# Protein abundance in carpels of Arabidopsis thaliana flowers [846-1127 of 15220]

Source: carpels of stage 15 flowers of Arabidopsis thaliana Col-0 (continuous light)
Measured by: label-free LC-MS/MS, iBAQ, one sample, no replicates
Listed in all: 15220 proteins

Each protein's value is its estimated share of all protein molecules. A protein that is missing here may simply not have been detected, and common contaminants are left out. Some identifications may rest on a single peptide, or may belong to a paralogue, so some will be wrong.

CIB22, NADH dehydrogenase [ubiquinone] 1 beta subcomplex subunit 9: 0.025%
At2g23090, Uncharacterized protein At2g23090: 0.025%
CYT1, Mannose-1-phosphate guanylyltransferase 1: 0.025%
PTP1, Protein-tyrosine-phosphatase PTP1: 0.025%
At3g13390, (thale cress) hypothetical protein: 0.024%
ERD10, Dehydrin ERD10: 0.024%
At1g26850, Probable methyltransferase PMT2: 0.024%
sks4: 0.024%
RPL4, Large ribosomal subunit protein uL4c: 0.024%
At5g06060, Tropinone reductase homolog At5g06060: 0.024%
CP29B, RNA-binding protein CP29B, chloroplastic: 0.024%
At2g35010, Thioredoxin O1, mitochondrial: 0.024%
SMD1A, Small nuclear ribonucleoprotein SmD1a: 0.024%
GLN1-1, Glutamine synthetase cytosolic isozyme 1-1: 0.024%
APT3, Adenine phosphoribosyltransferase 3: 0.024%
ERD14, Dehydrin ERD14: 0.024%
ENDO3, Endonuclease 3: 0.024%
CSP41B, Chloroplast stem-loop binding protein of 41 kDa b, chloroplastic: 0.024%
At5g44320, Eukaryotic translation initiation factor 3 subunit D: 0.024%
AT5G56350: 0.024%
AIM1, Peroxisomal fatty acid beta-oxidation multifunctional protein AIM1: 0.024%
GSTL3, Glutathione S-transferase L3: 0.024%
PUMP1, Mitochondrial uncoupling protein 1: 0.024%
SHM3, Serine hydroxymethyltransferase 3, chloroplastic: 0.024%
At3g28980, Mediator of RNA polymerase II transcription subunit-like protein, putative (DUF1216): 0.024%
At3g62530, Uncharacterized protein At3g62530: 0.024%
RGGC, RGG repeats nuclear RNA binding protein C: 0.024%
VHA-C, V-type proton ATPase subunit C: 0.024%
At5g02160, (thale cress) hypothetical protein: 0.024%
RPS16-1, Small ribosomal subunit protein bS16cy: 0.024%
RPS12A, Small ribosomal subunit protein eS12z: 0.024%
PSRP2, Small ribosomal subunit protein cS22: 0.024%
AKR2A, Ankyrin repeat domain-containing protein 2A: 0.024%
RPL13, Large ribosomal subunit protein uL13c: 0.024%
RPL15, Large ribosomal subunit protein uL15c: 0.024%
ADK2, Adenosine kinase 2: 0.024%
AT5G41970: 0.023%
VPS29, Vacuolar protein sorting-associated protein 29: 0.023%
GAPCP1, Glyceraldehyde-3-phosphate dehydrogenase GAPCP1, chloroplastic: 0.023%
RPS20, Small ribosomal subunit protein bS20c: 0.023%
At5g08100, Isoaspartyl peptidase/L-asparaginase 1: 0.023%
TIF3H1, Eukaryotic translation initiation factor 3 subunit H: 0.023%
SCP2, Sterol carrier protein 2: 0.023%
GSTU20, Glutathione S-transferase U20: 0.023%
At3g56130, Lipoyl-binding domain-containing protein: 0.023%
PER9, Peroxidase 9: 0.023%
CSY4, Citrate synthase 4, mitochondrial: 0.023%
AT4G14420: 0.023%
LTP2, Non-specific lipid-transfer protein 2: 0.023%
FLK, Flowering locus K homology domain: 0.023%
At5g11770, NADH dehydrogenase [ubiquinone] iron-sulfur protein 7, mitochondrial: 0.023%
At3g23600, Dienelactone hydrolase domain-containing protein: 0.023%
ALDH12A1, Delta-1-pyrroline-5-carboxylate dehydrogenase 12A1, mitochondrial: 0.023%
EMB1144, Chorismate synthase, chloroplastic: 0.023%
LSM2, Sm-like protein LSM2: 0.023%
RPP3A, Large ribosomal subunit protein P3z: 0.023%
RPS17, Small ribosomal subunit protein uS17c: 0.023%
RGP5, Probable UDP-arabinopyranose mutase 5: 0.023%
At2g27730, Uncharacterized protein At2g27730, mitochondrial: 0.023%
At5g10160, 3-hydroxyacyl-[acyl-carrier-protein] dehydratase: 0.023%
SDH5, Succinate dehydrogenase subunit 5, mitochondrial: 0.023%
accD, Acetyl-coenzyme A carboxylase carboxyl transferase subunit beta, chloroplastic: 0.023%
GDH2, Glutamate dehydrogenase 2: 0.023%
At1g76160, Pectinesterase, putative: 0.023%
CARB, Carbamoyl phosphate synthase arginine-specific large chain, chloroplastic: 0.023%
At5g66590, (thale cress) hypothetical protein: 0.023%
GLYR1, Glyoxylate/succinic semialdehyde reductase 1: 0.023%
CPK3, Calcium-dependent protein kinase 3: 0.023%
PAP2, Probable plastid-lipid-associated protein 2, chloroplastic: 0.023%
petB, Cytochrome b6: 0.023%
ANN2, Annexin D2: 0.023%
DCP5, Protein decapping 5: 0.023%
At1g42960, Inner membrane localized protein: 0.023%
MBD10, Methyl-CpG-binding domain-containing protein 10: 0.023%
At5g13450, ATP synthase subunit O, mitochondrial: 0.022%
AT5G60160: 0.022%
TPL, Protein TOPLESS: 0.022%
MUR1, GDP-mannose 4,6 dehydratase 2: 0.022%
IPP1, Isopentenyl-diphosphate Delta-isomerase I, chloroplastic: 0.022%
At1g77710, Ubiquitin-fold modifier 1: 0.022%
TRX2, Thioredoxin H2: 0.022%
HDT2, Histone deacetylase HDT2: 0.022%
GRXS12, Monothiol glutaredoxin-S12, chloroplastic: 0.022%
At4g29700, Uncharacterized protein: 0.022%
At1g03680, Thioredoxin M1, chloroplastic: 0.022%
At3g18410, NADH dehydrogenase [ubiquinone] 1 beta subcomplex subunit 10-B: 0.022%
NUCL1, Nucleolin 1: 0.022%
AT4G16450: 0.022%
NIFS1, Cysteine desulfurase, mitochondrial: 0.022%
TPT, Triose phosphate/phosphate translocator TPT, chloroplastic: 0.022%
PRS4, Ribose-phosphate pyrophosphokinase 4: 0.022%
ILL4, IAA-amino acid hydrolase ILR1-like 4: 0.022%
GAL1, Galactokinase: 0.022%
At2g19940, Probable N-acetyl-gamma-glutamyl-phosphate reductase, chloroplastic: 0.022%
GDH3, Glycine cleavage system H protein 3, mitochondrial: 0.022%
PHS1, Alpha-glucan phosphorylase 1: 0.022%
AT1G17100: 0.022%
RTNLB4, Reticulon-like protein B4: 0.022%
RPS1, Small ribosomal subunit protein bS1c: 0.022%
At3g11400, Eukaryotic translation initiation factor 3 subunit like protein: 0.022%
UXS2, UDP-glucuronic acid decarboxylase 2: 0.022%
At4g09670, Uncharacterized oxidoreductase At4g09670: 0.022%
CYP73A5, Trans-cinnamate 4-monooxygenase: 0.022%
UCRQ-2, Cytochrome b-c1 complex subunit 8-2, mitochondrial: 0.022%
At2g32520, Alpha/beta-Hydrolases superfamily protein: 0.022%
ENODL17, Early nodulin-like protein 17: 0.022%
PELPK1, Protein PELPK1: 0.022%
At3g48140, (thale cress) hypothetical protein: 0.022%
At3g28830, Uncharacterized protein At3g28830: 0.022%
UGT89C1, Flavonol 7-O-rhamnosyltransferase: 0.022%
RPL11, Large ribosomal subunit protein uL11c: 0.022%
MIRO1, Mitochondrial Rho GTPase 1: 0.022%
HSP70-17, Heat shock 70 kDa protein 17: 0.022%
IMPA2, Importin subunit alpha-2: 0.021%
At5g26710, Glutamate--tRNA ligase, cytoplasmic: 0.021%
RPN8A, 26S proteasome non-ATPase regulatory subunit 7 homolog A: 0.021%
CAT1, Catalase-1: 0.021%
RABA1C, Ras-related protein RABA1c: 0.021%
GSTF8, Glutathione S-transferase F8, chloroplastic: 0.021%
SYT1, Synaptotagmin-1: 0.021%
RICE1, Protein RISC-INTERACTING CLEARING 3'-5' EXORIBONUCLEASE 1: 0.021%
GDPDL4, Glycerophosphodiester phosphodiesterase GDPDL4: 0.021%
At1g18250, Thaumatin-like protein: 0.021%
RPL3A, Large ribosomal subunit protein uL3c: 0.021%
At4g13780, Methionine--tRNA ligase, cytoplasmic: 0.021%
PORB, Protochlorophyllide reductase B, chloroplastic: 0.021%
CCOAOMT1, Caffeoyl-CoA O-methyltransferase 1: 0.021%
At5g05670, Signal recognition particle receptor subunit beta: 0.021%
PCK1, Phosphoenolpyruvate carboxykinase (ATP) 1: 0.021%
rps8, Small ribosomal subunit protein uS8c: 0.021%
LRX5, Leucine-rich repeat extensin-like protein 5: 0.021%
At1g14810, Semialdehyde dehydrogenase family protein: 0.021%
CYOP, Probable cytosolic oligopeptidase A: 0.021%
MTHFR2, Methylenetetrahydrofolate reductase (NADH) 2: 0.021%
PSL5, Probable glucan 1,3-alpha-glucosidase: 0.021%
PETs, Polyprotein of EF-Ts, chloroplastic: 0.021%
CAS, Calcium sensing receptor, chloroplastic: 0.021%
At1g30630, Coatomer subunit epsilon-1: 0.021%
HPR2, Glyoxylate/hydroxypyruvate reductase A HPR2: 0.021%
At1g29140, Uncharacterized protein At1g29140: 0.021%
AMC4, Metacaspase-4: 0.021%
CFBP1, Fructose-1,6-bisphosphatase 1, chloroplastic: 0.021%
rps11, Small ribosomal subunit protein uS11c: 0.021%
FTSH1, ATP-dependent zinc metalloprotease FTSH 1, chloroplastic: 0.021%
ALDH6B2, Methylmalonate-semialdehyde dehydrogenase [acylating], mitochondrial: 0.021%
AT5G13420: 0.021%
RPL24, Large ribosomal subunit protein uL24c: 0.021%
At2g45300, 3-phosphoshikimate 1-carboxyvinyltransferase, chloroplastic: 0.021%
At3g11780, MD-2-related lipid recognition domain-containing protein / ML domain-containing protein: 0.021%
CYS1, Cysteine proteinase inhibitor 1: 0.021%
PDF1, Protodermal factor 1: 0.021%
OEP163, Outer envelope pore protein 16-3, chloroplastic/mitochondrial: 0.021%
At2g33845, Expressed protein: 0.021%
RLP29, Receptor like protein 29: 0.021%
UBP13, Ubiquitin C-terminal hydrolase 13: 0.021%
CLH1, Chlorophyllase-1: 0.021%
LHCA1, Chlorophyll a-b binding protein 6, chloroplastic: 0.021%
MVD1, Diphosphomevalonate decarboxylase MVD1, peroxisomal: 0.021%
At4g36195, Prolyl carboxypeptidase like protein: 0.02%
ARL8A, ADP-ribosylation factor-like protein 8a: 0.02%
At1g06550, 3-hydroxyisobutyryl-CoA hydrolase-like protein 5: 0.02%
EXPA6, Expansin-A6: 0.02%
AT1G20220: 0.02%
PIN1, Peptidyl-prolyl cis-trans isomerase Pin1: 0.02%
ACX1, Peroxisomal acyl-coenzyme A oxidase 1: 0.02%
FUM1, Fumarate hydratase 1, mitochondrial: 0.02%
At3g03920, Putative H/ACA ribonucleoprotein complex subunit 1-like protein 1: 0.02%
IAR4, Pyruvate dehydrogenase E1 component subunit alpha-2, mitochondrial: 0.02%
MFP2, Peroxisomal fatty acid beta-oxidation multifunctional protein MFP2: 0.02%
BGAL8, Beta-galactosidase 8: 0.02%
RH3, DEAD-box ATP-dependent RNA helicase 3, chloroplastic: 0.02%
COX5B-2, Cytochrome c oxidase subunit 5b-2, mitochondrial: 0.02%
PORC, Protochlorophyllide reductase C, chloroplastic: 0.02%
ALATS, Alanine--tRNA ligase: 0.02%
PBB1, Proteasome subunit beta type-7-A: 0.02%
AGT2, Alanine--glyoxylate aminotransferase 2 homolog 1, mitochondrial: 0.02%
At3g62360, Uncharacterized protein At3g62360: 0.02%
At3g44330, Nicalin: 0.02%
At2g46540, At2g46540/F11C10.23: 0.02%
ENODL2, Early nodulin-like protein 2: 0.02%
PVA11, Vesicle-associated protein 1-1: 0.02%
ATPC1, ATP synthase gamma chain 1, chloroplastic: 0.02%
SAP130A: 0.02%
MAP2B, Methionine aminopeptidase 2B: 0.02%
SPMS, Spermine synthase: 0.02%
AT3G07480: 0.02%
VDAC4, Mitochondrial outer membrane protein porin 4: 0.02%
At2g10940, At2g10940/F15K19.1: 0.02%
At1g65270, ER membrane protein complex subunit 10: 0.02%
At3g07320, glucan endo-1,3-beta-D-glucosidase: 0.02%
KAS2, 3-oxoacyl-[acyl-carrier-protein] synthase II, chloroplastic: 0.02%
UGP2, UTP--glucose-1-phosphate uridylyltransferase 2: 0.02%
UCRY, Cytochrome b-c1 complex subunit 10, mitochondrial: 0.02%
DRP2B, Dynamin-2B: 0.02%
RTNLB3, Reticulon-like protein B3: 0.02%
OST1A, Dolichyl-diphosphooligosaccharide--protein glycosyltransferase subunit 1A: 0.02%
CPEFG, Elongation factor G, chloroplastic: 0.02%
GRF6, 14-3-3-like protein G-BOX factor 14 lambda: 0.02%
RANBP1A, Ran-binding protein 1 homolog a: 0.02%
JAL16, Jacalin-related lectin 16: 0.02%
BDX, Protein BIIDXI: 0.02%
BS, Alpha-barbatene synthase: 0.02%
PGD3, 6-phosphogluconate dehydrogenase, decarboxylating 3, chloroplastic: 0.02%
LTPG29, Non-specific lipid transfer protein GPI-anchored 29: 0.02%
PURA, Adenylosuccinate synthetase, chloroplastic: 0.02%
At1g78150, (thale cress) hypothetical protein: 0.02%
At2g33210, Chaperonin CPN60-like 1, mitochondrial: 0.02%
PDH-E1 BETA, Pyruvate dehydrogenase E1 component subunit beta-2, chloroplastic: 0.02%
At1g18070, T10F20.8 protein: 0.02%
RPL35D, Large ribosomal subunit protein uL29w: 0.02%
At2g22230, 3-hydroxyacyl-[acyl-carrier-protein] dehydratase: 0.02%
NAD-ME2, NAD-dependent malic enzyme 2, mitochondrial: 0.02%
CLO, 110 kDa U5 small nuclear ribonucleoprotein component CLO: 0.02%
PSAN, Photosystem I reaction center subunit N, chloroplastic: 0.02%
GLPK, Glycerol kinase: 0.019%
VSR4, Vacuolar-sorting receptor 4: 0.019%
TIL, Temperature-induced lipocalin-1: 0.019%
GASA4, Gibberellin-regulated protein 4: 0.019%
PPC1, Phosphoenolpyruvate carboxylase 1: 0.019%
ARGAH2, Arginase 2, chloroplastic/mitochondrial: 0.019%
CP33, RNA-binding protein CP33, chloroplastic: 0.019%
GSTU17, Glutathione S-transferase U17: 0.019%
ERF1-2, Eukaryotic peptide chain release factor subunit 1-2: 0.019%
PSAK, Photosystem I reaction center subunit psaK, chloroplastic: 0.019%
ERDJ3B, DnaJ protein ERDJ3B: 0.019%
HON5: 0.019%
HAG2, Histone acetyltransferase type B catalytic subunit: 0.019%
HSP90-6, Heat shock protein 90-6, mitochondrial: 0.019%
CP29A, 29 kDa ribonucleoprotein, chloroplastic: 0.019%
TWN2, Valine--tRNA ligase, mitochondrial 1: 0.019%
RPN5A, 26S proteasome non-ATPase regulatory subunit 12 homolog A: 0.019%
VHA-a3, V-type proton ATPase subunit a3: 0.019%
PRA1B2, PRA1 family protein B2: 0.019%
MBS2, Protein METHYLENE BLUE SENSITIVITY 2: 0.019%
AGO5, Protein argonaute 5: 0.019%
OST3B, Probable dolichyl-diphosphooligosaccharide--protein glycosyltransferase subunit 3B: 0.019%
PNSL5, Photosynthetic NDH subunit of lumenal location 5, chloroplastic: 0.019%
UPP, Uracil phosphoribosyltransferase, chloroplastic: 0.019%
At1g29850, Uncharacterized protein: 0.019%
KDSA1, 2-dehydro-3-deoxyphosphooctonate aldolase 1: 0.019%
HMGB4, High mobility group B protein 4: 0.019%
atpE, ATP synthase epsilon chain, chloroplastic: 0.019%
RAD52-2, DNA repair RAD52-like protein 2, chloroplastic: 0.019%
At5g63680, Pyruvate kinase: 0.019%
CYP22, Peptidyl-prolyl cis-trans isomerase CYP22: 0.019%
MOS11, Protein MODIFIER OF SNC1 11: 0.019%
SSU3, 3-isopropylmalate dehydratase small subunit 3: 0.019%
At1g75280, Isoflavone reductase homolog P3: 0.019%
HMGB5, High mobility group B protein 5: 0.019%
At3g12260, NADH dehydrogenase [ubiquinone] 1 alpha subcomplex subunit 6: 0.019%
RER4, Protein RETICULATA-RELATED 4, chloroplastic: 0.019%
At1g16350, Inosine-5'-monophosphate dehydrogenase 2: 0.019%
At2g37660, Uncharacterized protein At2g37660, chloroplastic: 0.019%
GAMMACA3, Gamma carbonic anhydrase 3, mitochondrial: 0.019%
OEP161, Outer envelope pore protein 16-1, chloroplastic: 0.019%
OPR3, 12-oxophytodienoate reductase 3: 0.019%
STR1, Thiosulfate/3-mercaptopyruvate sulfurtransferase 1, mitochondrial: 0.019%
At5g24490, 30S ribosomal protein: 0.019%
DPE2, 4-alpha-glucanotransferase DPE2: 0.019%
FUM2, Fumarate hydratase 2: 0.019%
U2A', U2 small nuclear ribonucleoprotein A': 0.019%
APM1, Aminopeptidase M1: 0.019%
At1g71950, Inhibitor I9 domain-containing protein: 0.019%
RPL27, Large ribosomal subunit protein bL27c: 0.019%
FLA10, Fasciclin-like arabinogalactan protein 10: 0.019%
RPP1A, Large ribosomal subunit protein P1w: 0.019%
DEK3, DEK domain-containing chromatin-associated protein 3: 0.019%
AGO1, Protein argonaute 1: 0.019%
CYN, Cyanate hydratase: 0.018%
OEP24B, Outer envelope pore protein 24B, chloroplastic: 0.018%
ATX1, Copper transport protein ATX1: 0.018%
NSF, Vesicle-fusing ATPase: 0.018%
ARP7, Actin-related protein 7: 0.018%
At5g02050, At5g02050: 0.018%
SDH, Sorbitol dehydrogenase: 0.018%
BOU, Mitochondrial carnitine/acylcarnitine carrier-like protein: 0.018%
GSH1, Glutamate--cysteine ligase, chloroplastic: 0.018%
PATL1, Patellin-1: 0.018%
PER71, Peroxidase 71: 0.018%
MDAR2, Monodehydroascorbate reductase 2: 0.018%
RH38, DEAD-box ATP-dependent RNA helicase 38: 0.018%
OST1B, Dolichyl-diphosphooligosaccharide--protein glycosyltransferase subunit 1B: 0.018%